## Serotonin

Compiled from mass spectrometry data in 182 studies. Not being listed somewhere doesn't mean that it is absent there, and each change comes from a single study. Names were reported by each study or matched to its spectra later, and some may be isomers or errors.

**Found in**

- blood serum (Mus musculus): 34 studies
- blood serum (Homo sapiens): 15 studies
- blood plasma (Homo sapiens): 15 studies
- feces (Mus musculus): 14 studies
- feces (Homo sapiens): 10 studies
- liver (Mus musculus): 9 studies
- blood serum (Rattus norvegicus): 9 studies
- blood plasma (Mus musculus): 7 studies
- cecal contents (Mus musculus): 6 studies
- urine (Homo sapiens): 5 studies
- colon contents (Mus musculus): 3 studies
- brain (Mus musculus): 3 studies
- feces (Rattus norvegicus): 3 studies
- hippocampus (Mus musculus): 2 studies
- gastrocnemius muscle (Mus musculus): 2 studies
- grain (Oryza sativa): 2 studies
- cecal content (Rattus norvegicus): 2 studies
- blood serum (Sus scrofa): 2 studies
- salivary gland (Aedes aegypti): 1 study
- skin (Ahaetulla prasina): 1 study
- seed (Amaranthus caudatus): 1 study
- leaf (Amaranthus cruentus): 1 study
- leaf (Amaranthus hypochondriacus): 1 study
- seed (Amaranthus hypochondriacus): 1 study
- hindgut (Apis mellifera): 1 study
- hemolymph (Apis mellifera): 1 study
- aerial parts (Arabidopsis thaliana): 1 study
- jejunum (Bos grunniens): 1 study
- jejunum (Bos grunniens with Escherichia coli): 1 study
- jejunum (Bos grunniens with Escherichia coli with Pediococcus pentosaceus): 1 study
- blood serum (Bos taurus): 1 study
- blood serum (Capra hircus): 1 study
- blood serum (Felis catus): 1 study
- feces (Felis catus): 1 study
- blood plasma (Gallus gallus): 1 study
- blood plasma (Gallus gallus with Mycoplasma synoviae): 1 study
- blood serum (Gallus gallus): 1 study
- HEK293 cells (Homo sapiens): 1 study
- heart (Homo sapiens): 1 study
- Ramos cells (Homo sapiens): 1 study
- patient-derived xenograft tumor (Homo sapiens with Mus musculus): 1 study
- leukocytes (Homo sapiens): 1 study
- MCF-7 cells (Homo sapiens): 1 study
- glioblastoma xenograft (Homo sapiens with Mus musculus): 1 study
- whole plant (Lemna aequinoctialis): 1 study
- anterior insular cortex (Macaca fascicularis): 1 study
- parietal cortex (Macaca fascicularis): 1 study
- primary visual cortex (Macaca fascicularis): 1 study
- colon (Macaca fascicularis): 1 study
- bone marrow plasma (Macaca fascicularis with Plasmodium knowlesi): 1 study
- blood plasma (Macaca mulatta with Plasmodium coatneyi): 1 study
- blood plasma (Macaca mulatta with Plasmodium knowlesi): 1 study
- bone marrow plasma (Macaca mulatta with Plasmodium knowlesi): 1 study
- duodenal contents (Mus musculus): 1 study
- jejunal contents (Mus musculus): 1 study
- ileal contents (Mus musculus): 1 study
- hepatocellular carcinoma (Mus musculus): 1 study
- colon (Mus musculus): 1 study
- heart (Mus musculus): 1 study
- lung (Mus musculus): 1 study
- colonic contents (Mus musculus): 1 study
- gut contents (Mus musculus): 1 study
- stomach (Mus musculus): 1 study
- epididymal white adipose tissue (Mus musculus): 1 study
- skeletal muscle (Mus musculus): 1 study
- visceral white adipose tissue (Mus musculus): 1 study
- prostate (Mus musculus): 1 study
- quadriceps muscle (Mus musculus): 1 study
- entorhinal cortex (Mus musculus): 1 study
- primary visual cortex (Mus musculus): 1 study
- striatum (Mus musculus): 1 study
- seed (Oryza sativa): 1 study
- feces (Panthera tigris altaica): 1 study
- hepatopancreas (Penaeus vannamei): 1 study
- liver (Rattus norvegicus): 1 study
- colon (Rattus norvegicus): 1 study
- esophagus (Rattus norvegicus): 1 study
- kidney (Rattus norvegicus): 1 study
- blood plasma (Rattus norvegicus): 1 study
- intestinal contents (Siniperca chuatsi): 1 study
- ovary (Solanum lycopersicum): 1 study
- tuber (Solanum tuberosum): 1 study
- choanosome (Stryphnus fortis): 1 study
- blood plasma (Sus scrofa): 1 study
- cecal content (Sus scrofa): 1 study
- colon contents (Sus scrofa): 1 study
- heart (Sus scrofa): 1 study
- feces (Trachemys scripta elegans): 1 study
- cecal microbiota culture (microbial community with Mus musculus): 1 study

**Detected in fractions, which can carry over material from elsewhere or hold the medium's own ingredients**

- bone marrow, blood plasma (Macaca mulatta with Plasmodium knowlesi): 1 study

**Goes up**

- blood plasma of male BALB/c mice with experimental autoimmune myocarditis; metformin vs vehicle, day 14 of experimental autoimmune myocarditis: 1.9-fold (n=6)
- human blood plasma; indeterminate chronic Chagas disease vs healthy donors: 3.6-fold (n=25)
- human blood plasma; mild Chagas cardiomyopathy vs healthy donors: 3.8-fold (n=12)
- kidney of Sprague-Dawley rats; podophyllotoxin (20 mg/kg/day) vs control: 2.7-fold (n=7)
- developing grains of field-grown Oryza sativa; 28 vs 14 days after flowering, cultivar Nipponbare: 2.8-fold (n=4)
- developing grains of field-grown Oryza sativa; 28 vs 14 days after flowering, cultivar Nongken 58: 1.9-fold (n=4)

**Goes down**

- serum of male C57BL/6 mice; intratracheal LPS (8 h) vs saline: 2.4-fold (n=5)
- duodenal contents of male C57BL/6 mice; 30% alcohol (8 weeks) vs no alcohol: 6.3-fold (n=6)
- feces of mice; non-absorbable antibiotics vs saline, both after total lung irradiation: 2-fold (n=6)
- feces of male Sprague-Dawley rats; ANIT-induced cholestasis vs vehicle control: 6.4-fold (n=6)
- feces of male Sprague-Dawley rats; high-dose Zhuyu pill (1.2 g/kg) vs untreated, both with ANIT cholestasis: 1.9-fold (n=6)
- feces of female C57BL/6J mice; antibiotic treatment vs untreated: 5.7-fold (n=8)
- dehusked grain of Hassawi red rice (Oryza sativa); multiplex Hd2/Hd4/Hd5/GS3/GN1a/Sd1 mutant vs wild type: 2.1-fold (n=3)
- ovaries of Solanum lycopersicum cv. Micro-Tom plants; pollinated vs unpollinated, 2 days after anthesis, wild type: 2.1-fold (n=6)
- ovaries of Solanum lycopersicum cv. Micro-Tom plants; pollinated vs unpollinated, 4 days after anthesis, wild type: 4.1-fold (n=6)
- ovaries of Solanum lycopersicum cv. Micro-Tom plants; procera mutant vs wild type, at anthesis: 2.2-fold (n=6)
- ovaries of Solanum lycopersicum cv. Micro-Tom plants; procera mutant vs wild type, unpollinated, 2 days after anthesis: 2.3-fold (n=6)
- ovaries of Solanum lycopersicum cv. Micro-Tom plants; procera mutant vs wild type, unpollinated, 4 days after anthesis: 2.5-fold (n=6)

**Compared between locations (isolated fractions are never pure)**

- cerebral cortex of adult crab-eating macaques; anterior insular cortex vs parietal cortex: 2-fold higher (n=5)
- Macaca mulatta; bone marrow plasma vs blood plasma, time point 1: 11-fold higher (n=4)